# Metabolites detected in the jejunum of yak calves given Pediococcus pentosaceus before Escherichia coli challenge

Yak calves (Bos grunniens) were first given the lactic acid bacterium Pediococcus pentosaceus NQ0729 as a candidate probiotic. They were then challenged with enterotoxigenic Escherichia coli (ETEC), which causes diarrhoea in young calves through enterotoxins acting on the small intestine. Jejunal samples were snap-frozen, extracted in methanol–water and surveyed by untargeted reverse-phase LC-MS/MS in positive and negative ion modes.

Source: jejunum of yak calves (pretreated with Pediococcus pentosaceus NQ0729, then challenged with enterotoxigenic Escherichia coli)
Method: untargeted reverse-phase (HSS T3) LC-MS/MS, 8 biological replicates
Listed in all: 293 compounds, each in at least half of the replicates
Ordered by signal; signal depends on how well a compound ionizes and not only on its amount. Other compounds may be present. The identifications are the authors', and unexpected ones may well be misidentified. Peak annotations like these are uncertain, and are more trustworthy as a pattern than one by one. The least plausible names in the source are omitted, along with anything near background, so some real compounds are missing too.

Hypoxanthine
Nicotinamide
Oleic acid
Lactic acid
Choline
Phenylalanine
Palmitic acid
Betaine
Taurocholic acid
FA 20:4
Glutamic acid
Indolelactic acid
Glutathione
Glycodeoxycholic acid
AMP
Citric acid
Phosphate
Cytosine
Docosahexaenoic acid
Taurine
Arginine
CAR 4:0
Uric acid
Tryptophan
CAR 18:0
LPC 18:2
Cholic acid
Adenosine
CAR 18:1
p-Cresol sulfate
Phosphocholine
Glycerophosphocholine
LPC 18:1
2-Oxoadipic acid
Pantothenic acid
Inosine
LPC 16:1
Creatinine
Carnitine
Methionine
CAR 2:0
Aspartic acid
Alanine
FA 22:5
CAR 16:0
GMP
FA 16:1
LPC 20:4
Hippuric acid
Stearic acid
Histamine
Malic acid
Pyroglutamic acid
Guanosine
MG 18:0
1-Methylnicotinamide
3-Hydroxy-3-methylglutaric acid
PC 16:0_18:2
CAR 3:0
Guanine
CAR 6:0
Myristic acid
Kynurenine
Taurochenodeoxycholic acid
Creatine
Uridine
UDP-N-acetylgalactosamine
CAR 5:0
Tyrosine
Deoxycarnitine
Glucosamine
Glutathione disulfide
CAR 18:2
Phenylacetylglycine
Xanthosine
NAD+
SM 18:1;O2/16:0
Fumaric acid
LPC 14:0
CAR 16:1
Cytidine
Gly-Pro
5'-Methylthioadenosine
ADP
Thymidine
CAR 14:0
UMP
Pyruvic acid
MG 18:2
Phosphoethanolamine
CAR 8:0
UDP-galactose
Histidine
PC 18:2_18:2
3-Hydroxyisovaleric acid
2-Deoxyribose 5-phosphate
Azelaic acid
Fructose 1,6-bisphosphate
MG 18:1
LPE 18:1
LPC 18:3
FAD
Pseudouridine
Ornithine
MG 16:0
Isovalerylglycine
Fructose 6-phosphate
7-Ketodeoxycholic acid
LPE 18:2
5-Hydroxyindoleacetic acid
Leu-Pro
IMP
Ala-Ser
Proline
Phytosphingosine
Glutaric acid
Serotonin
alpha-Linolenic acid
gamma-Glu-Leu
UDP-glucose
Glycine
S-Adenosylmethionine
LPC 20:3
Deoxycholic acid
Acetoacetic acid
2-Hydroxyglutaric acid
LPE 16:0
CAR 12:0
Cys-Ser
2-Aminobutyric acid
UDP
Ribose
Glycocholic acid
Taurodeoxycholic acid
Serine
CAR 10:0
Ureidopropionic acid
CDP-choline
2'-Deoxyinosine
Indoxyl sulfate
CAR 14:1
Phosphocreatine
N1-Methyl-2-pyridone-5-carboxamide
LPI 18:0
Methionine sulfoxide
LPE 16:1
4-Hydroxybenzaldehyde
NADH
12-Ketolithocholic acid
Taurolithocholic acid
PC 18:0_18:2
Phosphoserine
LPI 20:4
gamma-Glu-Cys
Glu-Gln
Citrulline
Gly-Leu
Propionylglycine
Sphinganine
Pyridoxamine
2-Hydroxybutyric acid
Hydroxyphenyllactic acid
14-Methylhexadecanoic acid
Glu-Pro
12,13-DiHOME
Glucose 6-phosphate
Ribose 5-phosphate
Glu-Met
Stachydrine
3-Methylhistidine
Glutamine
Glycolithocholic acid
CMP
Suberic acid
PE 16:0_18:2
Ketoleucine
Leu-Ala
Pimelic acid
Nicotinic acid
Trimethyllysine
3-Phosphoglyceric acid
PI 18:0_20:4
CDP-ethanolamine
Deoxycytidine
Glyceric acid
DG 18:1_18:1
2-Hydroxy-3-methylbutyric acid
Carnosine
FA 20:1
Ile-Ala
Ser-Leu
Ile-Asp
2-Hydroxyisocaproic acid
DG 16:0_18:1
Allantoin
FA 20:2
S-Adenosylhomocysteine
5-Hydroxytryptophan
2-Oxoglutaric acid
Gly-Phe
2-Aminoadipic acid
Pyrophosphate
Hydrocinnamic acid
Glycerol 2-phosphate
dGMP
Glu-Tyr
N-Glycolylneuraminic acid
dAMP
Sebacic acid
Leu-Gly
Glu-Val
Glu-Ala
DG 18:0_20:4
Gln-Trp
Indole-3-carboxaldehyde
N-Acetylgalactosamine
Lys-Gly
5-Methyluridine
Leu-Val
Rumenic acid
2-Methylbutyric acid
5-Hydroxylysine
NADP+
Ile-Glu
Ala-Phe
LPA 18:2
N-Acetylneuraminic acid
Butyric acid
gamma-Glu-Glu
Lysine
Glycerophosphoethanolamine
Phenylacetylglutamine
Leu-Leu
Ile-Phe
Cytidine 3'-monophosphate
Nicotinamide riboside
Phe-Thr
FMN
LPC 16:0
N2,N2-Dimethylguanosine
Spermidine
Phenyllactic acid
Deoxyuridine
Tyr-Phe
Glu-Phe
Phe-Pro
Thr-Phe
Ala-Tyr
LPA 18:1
PA 18:0_18:2
GDP
2-Hydroxycaproic acid
LPC 18:0
Riboflavin
Oleoyl ethanolamide
Phe-Ala
Ferulic acid
1-Methylinosine
Trp-Pro
4-Pyridoxic acid
Gln-Leu
Tyr-Leu
Gly-Trp
Tyr-Lys
Cys-Phe
Phe-Val
Trp-Glu
His-Phe
NMN
PA 16:0_18:1
Pro-Tyr
dUMP
Biliverdin
Phenylacetic acid
LPC 15:0
Cys-Trp
PS 18:0_18:1
Tyr-Tyr
Anthranilic acid
Daidzein
Trp-Asp
Indole-3-acetic acid
Leu-Trp
Thr-Trp
Phe-Phe
Indole-3-propionic acid
Val-Trp
PE 18:1_18:1
Dihydroferulic acid
His-Trp
Gln-Arg
Glu-Arg
5-Methyltetrahydrofolic acid

The top entries include nucleobases and nucleosides, lactic acid, fatty acids, choline and betaine, and conjugated bile acids. The bile acids likely come partly from the intestinal lumen.